# Metabolites in serum of control mice from a gastrointestinal cancer immunotherapy model (positive-ion LC-MS)

Serum was collected from control mice in a mouse model used to test links between gut microbes, blood metabolites and response to anti-PD-1/PD-L1 therapy in MSI-H/dMMR gastrointestinal cancer. Metabolites were extracted with cold methanol and measured by untargeted LC-MS in positive ion mode.

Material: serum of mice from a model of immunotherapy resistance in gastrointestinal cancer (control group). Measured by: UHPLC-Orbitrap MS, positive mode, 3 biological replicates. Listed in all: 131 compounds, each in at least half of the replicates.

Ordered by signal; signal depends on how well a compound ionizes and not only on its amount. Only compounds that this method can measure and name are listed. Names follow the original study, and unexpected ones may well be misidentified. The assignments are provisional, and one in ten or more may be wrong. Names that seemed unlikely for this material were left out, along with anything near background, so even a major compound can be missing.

LPC 16:0; Choline; CAR 2:0; LPC 18:2; LPC 18:0; PC 38:6; Creatine; LPC 18:1; LPC 20:4; LPC 22:6; 1-Methylnicotinamide; Glutamine; Trigonelline; PC 38:5; Leucine; Phenylalanine; CAR 3:0.
Proline; Urocanic acid; PC 40:7; Nicotinamide; PC 40:6; CAR 4:0; Taurine; Isoleucine; Trimethylamine N-oxide; Pantothenic acid; Tryptophan; 3-Methylhistidine; LPE 20:4; CAR 5:0; Valine; CAR 16:0; Ornithine.
CAR 18:1; Citrulline; CAR 18:2; Deoxycarnitine; LPC 17:0; LPC 15:0; Threonine; Alanine; 3-Ureidopropionic acid; Dimethylglycine; N6,N6,N6-Trimethyllysine; CAR 6:0; LPC 14:0; LPE 16:0; PC 40:8; LPC 18:3; CAR 14:1.
Glutamic acid; PC 35:2; LPC 20:2; 3-Hydroxyanthranilic acid; Allantoin; LPC 20:1; CAR 14:0; CAR 16:1; PC 32:1; LPE 18:1; PC P-38:5; 4-Guanidinobutanoic acid; 1-Methyladenosine; Tyrosine; Serotonin; PC 32:2; PE 38:6.
Methylimidazoleacetic acid; Serine; 3-Hydroxyisovalerylcarnitine; Methionine; CAR 18:0; CAR 4:0;OH; Thiamine; PE 36:4; PC P-38:6; 4-Pyridoxic acid; Ergothioneine; Kynurenine; Phenylacetylglycine; N2-Acetyllysine; S1P; Ascorbic acid or Monodehydroascorbate; PE 38:5.
AMP; Isovalerylglycine; 4-Acetamidobutanoic acid; LPC 20:0; Phosphoethanolamine; Glycine; Glycerophosphoethanolamine; Methionine sulfoxide; Sphinganine 1-phosphate; Hercynine; gamma-Glu-Gly; Anserine; Tiglylglycine; gamma-Glu-Leu; PE P-38:6; 5'-Methylthioadenosine; Kynurenic acid.
Tauro-beta-muricholic acid; Guanidoacetic acid; Sphingosine; Aspartic acid; Sphinganine; Riboflavin; 2-Aminoadipic acid; Homocitrulline; EPA; Hypotaurine; Uracil; Glu-Phe; Cytidine; Taurocholic acid; Biotin; Glutathione; Indolelactic acid or 5-Methoxyindoleacetic acid.
N-Acetylneuraminic acid; gamma-Glu-Tyr; 3-Methylglutarylcarnitine; Cystathionine; Pyridoxine; gamma-Glu-Glu; 5-Hydroxylysine; Thymidine; Indoxyl sulfate; Docosahexaenoic acid; Tauro-omega-muricholic acid; Inosine.

Lysophosphatidylcholines, choline and acetylcarnitine lead the ranking. A range of short- and long-chain acylcarnitines, amino acids and vitamin B3 metabolites such as 1-methylnicotinamide and trigonelline follow.